p-Coumaroylquinic acid

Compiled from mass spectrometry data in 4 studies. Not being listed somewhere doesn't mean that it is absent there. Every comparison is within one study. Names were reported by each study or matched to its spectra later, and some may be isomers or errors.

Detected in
leaf (Brassica oleracea with Xanthomonas campestris)	1 study
leaf (Nicotiana tabacum)	1 study
leaf (Populus deltoides)	1 study
phloem (Populus deltoides)	1 study
whole plant (Spirodela polyrhiza)	1 study

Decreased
leaves (7th leaf, midrib removed, at flower budding) of cigar tobacco Nicotiana tabacum cultivar Haiyan 101 | calcium and magnesium deficiency vs complete Hoagland's solution | 3.5× (n=6)